Plasma metabolites (negative ion) in high-fat high-fructose-fed rats given Pangxiejiao extract

Rats on a high-fat diet with fructose-glucose syrup were given an aqueous extract of Pangxiejiao (Viscum articulatum, a mistletoe that grows on tea trees) at 1 g/kg/d by gavage for 10 weeks. They were compared with rats on the same diet without the extract. Plasma was profiled by untargeted reverse-phase LC-MS in negative ion mode.

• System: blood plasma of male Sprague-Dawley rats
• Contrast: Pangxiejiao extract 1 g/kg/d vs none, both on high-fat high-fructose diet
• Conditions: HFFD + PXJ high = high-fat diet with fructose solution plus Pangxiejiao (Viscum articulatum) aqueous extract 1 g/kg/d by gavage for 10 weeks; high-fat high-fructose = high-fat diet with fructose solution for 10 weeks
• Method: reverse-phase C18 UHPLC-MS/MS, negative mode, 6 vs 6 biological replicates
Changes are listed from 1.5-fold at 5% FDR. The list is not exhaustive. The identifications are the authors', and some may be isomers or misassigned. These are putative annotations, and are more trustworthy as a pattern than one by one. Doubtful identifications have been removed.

Of 85 compounds compared, 5 were higher and 3 lower in “HFFD + PXJ high” than in “high-fat high-fructose”.

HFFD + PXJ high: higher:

| Name | Fold | q |
| --- | --- | --- |
| 3-(3-Hydroxyphenyl)propionic acid sulfate | 28x | 9e-06 |
| p-Coumaric acid sulfate | 6.6x | 0.005 |
| Hippuric acid | 4.7x | 4e-05 |
| p-Cresol glucuronide | 1.7x | 0.04 |
| Indoxyl sulfate | 1.5x | 0.04 |

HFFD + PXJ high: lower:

| Metabolite | Fold | q |
| --- | --- | --- |
| LPE 16:1 | 1.7x | 0.04 |
| 4-Hydroxyhippuric acid | 1.7x | 0.03 |
| Glycerophosphoethanolamine | 1.6x | 0.04 |

The rises are concentrated in conjugated phenolic acids: 3-(3-hydroxyphenyl)propionic acid sulfate, p-coumaric acid sulfate and hippuric acid. Gut bacteria and the liver typically form these from dietary plant polyphenols. They may therefore come from compounds in the extract rather than from a change in host metabolism.